Lysophosphatidylcholines in ACAA1-deleted versus wild-type Candida glabrata after 3 h in DMEM

A Candida glabrata strain lacking ACAA1 was compared with the wild-type strain CBS138 after both were incubated for 3 h at 37 °C in DMEM, following growth to stationary phase in YPD. ACAA1 encodes the peroxisomal 3-ketoacyl-CoA thiolase of fatty acid β-oxidation, the pathway yeasts use to break down stored fatty acids. Lipids were measured by targeted LC-MS/MS in positive ion mode.

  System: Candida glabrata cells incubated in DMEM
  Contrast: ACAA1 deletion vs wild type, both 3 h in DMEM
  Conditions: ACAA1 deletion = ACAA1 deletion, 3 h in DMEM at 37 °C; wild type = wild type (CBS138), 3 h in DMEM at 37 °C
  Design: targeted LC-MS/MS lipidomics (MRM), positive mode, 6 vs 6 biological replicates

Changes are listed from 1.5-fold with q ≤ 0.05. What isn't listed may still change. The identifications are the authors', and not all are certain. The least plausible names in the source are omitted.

Of 14 compounds tested, none was higher and 3 lower in “ACAA1 deletion” than in “wild type”.

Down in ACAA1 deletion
metabolite	fold	same direction in
LPC 18:1	1.9-fold	6/6
LPC 18:0	1.8-fold	6/6
LPC 16:0	1.6-fold	6/6

The three lysophosphatidylcholines carrying 16:0, 18:0 or 18:1 chains are all lower in the mutant, each by under twofold.